SM 40:1

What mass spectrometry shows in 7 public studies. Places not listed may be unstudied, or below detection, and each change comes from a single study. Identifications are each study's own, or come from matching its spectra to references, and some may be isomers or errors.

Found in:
- blood serum (Gallus gallus) | 1 study
- blood serum (Homo sapiens) | 1 study
- blood plasma (Homo sapiens) | 1 study
- blood plasma (Mus musculus) | 1 study
- CD8-positive T cells (Mus musculus) | 1 study
- liver (Rattus norvegicus) | 1 study

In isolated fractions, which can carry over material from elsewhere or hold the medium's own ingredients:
- brain, synaptic junctions (Mus musculus) | 1 study

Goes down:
- enriched environment vs standard housing — synaptic junctions isolated from brains of C57BL/6J mice — 2.7-fold (n=8)
- 48 h activation vs naive (0 h) — splenic CD8+ T cells from 8-week-old C57BL/6J mice, cultured in vitro — 2.2-fold (n=3)
- 96 h after activation vs naive (0 h) — splenic CD8+ T cells from 8-week-old C57BL/6J mice, cultured in vitro — 3.6-fold (n=3)